== Metabolites in methicillin-resistant Staphylococcus aureus biofilms, negative-mode LC-MS ==

Methicillin-resistant Staphylococcus aureus was grown as static biofilms for 24 hours in 24-well plates in LB broth with glucose. The biofilms were then exposed for 8 hours to fresh medium containing either anthraquinone-2-carboxylic acid, a natural anthraquinone with antibiofilm activity, or the DMSO solvent alone. Treated and control biofilms are combined here. Washed cells were extracted with cold methanol/acetonitrile, and the extracts were loaded in amounts matched to their protein content.

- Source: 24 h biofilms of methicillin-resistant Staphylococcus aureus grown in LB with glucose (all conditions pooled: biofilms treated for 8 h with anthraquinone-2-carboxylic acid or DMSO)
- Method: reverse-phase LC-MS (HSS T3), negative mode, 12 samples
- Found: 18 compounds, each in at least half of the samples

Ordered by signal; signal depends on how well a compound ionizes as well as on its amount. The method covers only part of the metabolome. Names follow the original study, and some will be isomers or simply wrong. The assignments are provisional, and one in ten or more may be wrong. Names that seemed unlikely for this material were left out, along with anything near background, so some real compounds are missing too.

Glutamic acid; dUMP; Uridine; UDP; Malic acid; Methionine; dADP; Histidine; Fructose; Guanine; Acetyl-CoA; dTMP; Cystathionine; ATP; CDP; Fructose 1,6-bisphosphate; dTDP; Dihydroxyacetone phosphate.

Glutamic acid leads the list, followed by nucleotides and nucleosides such as dUMP, uridine, UDP, dADP, dTMP and ATP. Central carbon intermediates also appear, from malic acid near the top to fructose 1,6-bisphosphate and dihydroxyacetone phosphate near the bottom. Only a small set of annotated compounds is covered, and treated and untreated biofilms are pooled.